Metabolites in Lathyrus pratensis fine roots from a grassland biodiversity experiment

Fine roots of meadow vetchling (Lathyrus pratensis), a legume that fixes nitrogen with root-nodule bacteria, were collected from soil cores in a grassland biodiversity experiment, washed and extracted with aqueous methanol. Extracts were analysed by reversed-phase liquid chromatography–mass spectrometry in positive mode, with compound names assigned automatically from fragmentation spectra.

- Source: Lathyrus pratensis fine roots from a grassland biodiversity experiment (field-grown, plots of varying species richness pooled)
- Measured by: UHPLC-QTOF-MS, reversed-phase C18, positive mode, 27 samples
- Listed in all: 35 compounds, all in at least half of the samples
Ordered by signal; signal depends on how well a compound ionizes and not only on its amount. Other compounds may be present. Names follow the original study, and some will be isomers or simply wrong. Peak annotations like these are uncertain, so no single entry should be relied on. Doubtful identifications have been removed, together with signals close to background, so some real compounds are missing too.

| rank | metabolite | detected in |
| --- | --- | --- |
| 1 | Soyasaponin I | 27/27 |
| 2 | Asparagine | 23/27 |
| 3 | LPE 18:2 | 27/27 |
| 4 | Glutamic acid | 27/27 |
| 5 | LPE 16:0 | 27/27 |
| 6 | LPC 16:0 | 27/27 |
| 7 | Catechin | 26/27 |
| 8 | 13-OxoODE | 27/27 |
| 9 | Soyasaponin III | 27/27 |
| 10 | 13-HOTrE | 27/27 |
| 11 | Vanillic acid | 27/27 |
| 12 | Oleanolic acid | 19/27 |
| 13 | Arginine | 27/27 |
| 14 | Aspartic acid | 25/27 |
| 15 | LPE 18:1 | 27/27 |
| 16 | Tyrosine | 27/27 |
| 17 | Sinapic acid | 27/27 |
| 18 | Glutamine | 26/27 |
| 19 | Adenine | 27/27 |
| 20 | LPE 18:3 | 27/27 |
| 21 | LPC 18:3 | 27/27 |
| 22 | Pantothenic acid | 27/27 |
| 23 | Soyasaponin II | 22/27 |
| 24 | MGMG 18:2 | 27/27 |
| 25 | LPE 18:0 | 27/27 |
| 26 | Coumaric acid | 25/27 |
| 27 | Procyanidin C1 | 26/27 |
| 28 | Quercitrin | 24/27 |
| 29 | Roseoside | 27/27 |
| 30 | gamma-Glu-Leu | 27/27 |
| 31 | gamma-Glu-Val | 27/27 |
| 32 | Pyridoxine | 24/27 |
| 33 | N-Acetylglutamic acid | 19/27 |
| 34 | Ser-Ile | 18/27 |
| 35 | Ile-Pro | 19/27 |

Soyasaponin I, a legume triterpene saponin, dominates the list. Asparagine ranks second; it is a main form in which many temperate legumes transport fixed nitrogen.